**Metabolite changes in developing faba bean seeds (vegetable cultivar TongCanXian No.7) between 30 and 45 days after anthesis**

Whole developing seeds of the vegetable faba bean cultivar TongCanXian No.7, a type bred for eating as fresh green seeds, were collected from field-grown pods at 30 and 45 days after anthesis and analysed by untargeted reverse-phase LC-MS in positive ion mode. The interval spans seed filling, when storage reserves build up ahead of maturation. Faba bean seeds, especially their coats, contain abundant flavonoids such as flavan-3-ols, proanthocyanidins and flavonol glycosides.

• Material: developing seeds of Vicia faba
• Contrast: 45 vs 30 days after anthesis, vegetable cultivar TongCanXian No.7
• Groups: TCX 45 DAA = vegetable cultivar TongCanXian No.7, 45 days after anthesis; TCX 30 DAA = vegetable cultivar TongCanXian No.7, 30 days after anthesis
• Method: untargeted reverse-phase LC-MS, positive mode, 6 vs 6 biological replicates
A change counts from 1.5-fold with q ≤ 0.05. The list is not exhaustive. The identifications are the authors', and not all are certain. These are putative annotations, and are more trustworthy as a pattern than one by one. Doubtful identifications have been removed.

Of 38 compounds compared, 13 were higher and 9 lower in “TCX 45 DAA” than in “TCX 30 DAA”.

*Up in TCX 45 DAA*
molecule	fold	consistent replicates	q
CDP-choline	370-fold	6/6	1e-08
Argininosuccinic acid	160-fold	6/6	8e-06
gamma-Glu-Leu	29-fold	6/6	0.0003
Arginine	14-fold	6/6	2e-05
Ornithine	12-fold	6/6	0.0001
Glycerophosphocholine	8.9-fold	6/6	0.01
Phosphocholine	8.5-fold	6/6	0.0002
Glu-Ala	7.6-fold	6/6	0.0001
ADP	6-fold	6/6	0.006
5'-Methylthioadenosine	3.6-fold	6/6	0.0005
S-Adenosylmethionine	3.5-fold	6/6	0.01
Betaine	3.1-fold	6/6	0.005
1-Pyrroline-5-carboxylic acid	2.5-fold	6/6	0.001

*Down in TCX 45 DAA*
molecule	fold	consistent replicates	q
Astragalin	2900-fold	6/6	0.0007
Procyanidin B2	1700-fold	6/6	3e-06
Epicatechin	1200-fold	6/6	2e-05
Gallocatechin	840-fold	6/6	8e-06
Isoquercitrin	500-fold	6/6	0.0005
Cytidine	32-fold	6/6	0.0006
CMP	21-fold	6/6	0.0006
Glutamine	2-fold	6/6	0.02
Citric acid	1.8-fold	6/6	0.03

Flavonoids fall most steeply: the flavonol glycosides astragalin and isoquercitrin, the flavan-3-ols epicatechin and gallocatechin, and procyanidin B2 all drop by hundreds- to thousands-fold. The rises are led by CDP-choline, argininosuccinic acid, gamma-Glu-Leu, arginine and ornithine, with S-adenosylmethionine and 5'-methylthioadenosine also higher. Oxidation and polymerization of flavan-3-ols in the maturing seed coat may contribute to the loss of the extractable monomers.